# Polar metabolites in mouse CD8+ T cells after 48 h of anti-CD3/anti-CD28 activation versus naive cells

CD8+ T cells from C57BL/6J mouse spleens were stimulated for 48 h with plate-bound anti-CD3, soluble anti-CD28 and IL-2, which drives them from a quiescent naive state toward proliferating effector cells. These cells were compared with unstimulated cells at the same cell number, using HILIC with negative-mode mass spectrometry.

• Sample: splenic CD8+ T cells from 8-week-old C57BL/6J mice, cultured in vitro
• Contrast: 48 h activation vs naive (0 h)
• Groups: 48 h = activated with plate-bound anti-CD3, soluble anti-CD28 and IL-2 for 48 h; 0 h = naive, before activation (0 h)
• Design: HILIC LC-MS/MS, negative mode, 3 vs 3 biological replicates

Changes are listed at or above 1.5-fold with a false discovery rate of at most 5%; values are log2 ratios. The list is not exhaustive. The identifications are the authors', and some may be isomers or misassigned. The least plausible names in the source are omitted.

Of 65 compounds tested, 15 were higher and 1 lower in “48 h” than in “0 h”.

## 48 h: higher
metabolite,log2 fold change
Glutathione,+3.8
Inosine,+3.5
S-Adenosylhomocysteine,+3.2
Proline,+3.1
Orotidine,+2.9
Malic acid,+2.7
cAMP,+2.4
Lactic acid,+2.1
4-Hydroxyproline,+1.9
Glutamic acid,+1.4
Xanthosine,+1.4
Uridine,+1.3
UDP-N-acetylglucosamine,+1.1
N-Glycolylneuraminic acid,+1.1
Asparagine,+0.8

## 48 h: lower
name,log2 fold change
Threonic acid,-1.4

Nearly all changed metabolites go up, led by glutathione, inosine, S-adenosylhomocysteine and proline, while threonic acid falls. The rise in lactic acid fits the well-known shift of activated T cells toward glycolysis. By this time the cells are enlarged blasts, so equal cell numbers contain more material than naive cells.